**CAR 24:1**

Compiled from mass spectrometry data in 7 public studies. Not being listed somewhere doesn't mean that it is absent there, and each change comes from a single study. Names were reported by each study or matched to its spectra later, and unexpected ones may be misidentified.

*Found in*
blood plasma (Homo sapiens)  3 studies
lens fiber cells (Mus musculus)  1 study
liver (Mus musculus)  1 study
skeletal muscle (Mus musculus)  1 study
blood serum (Mus musculus)  1 study
eye (Mus musculus)  1 study
heart (Sus scrofa)  1 study

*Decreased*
high-fat diet vs standard diet, NQO1 transgenic, in liver of adult male C57BL/6J mice: 2.1× (n=5)